== Hexacosanoic acid ==

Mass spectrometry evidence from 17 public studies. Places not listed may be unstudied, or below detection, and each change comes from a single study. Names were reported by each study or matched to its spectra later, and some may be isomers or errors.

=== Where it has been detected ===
blood plasma (Homo sapiens); 3 studies
skin (Mus musculus); 2 studies
blood serum (Bos taurus); 1 study
blood (Homo sapiens); 1 study
N/TERT-1 cells (Homo sapiens); 1 study
esophageal squamous cell carcinoma cells (Homo sapiens); 1 study
leaf (Hordeum vulgare); 1 study
epidermis (Mus musculus); 1 study
tear fluid (Mus musculus); 1 study
blood plasma (Mus musculus); 1 study
leaf (Pisum sativum); 1 study
grain flour (Triticum aestivum); 1 study
agricultural soil (microbial community); 1 study
grassland soil (microbial community); 1 study

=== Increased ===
human metastatic triple-negative breast cancer patient-derived xenograft tumour tissue | day 7 vs day 2 on chick CAM, fresh fragments | 4.2-fold (n=3)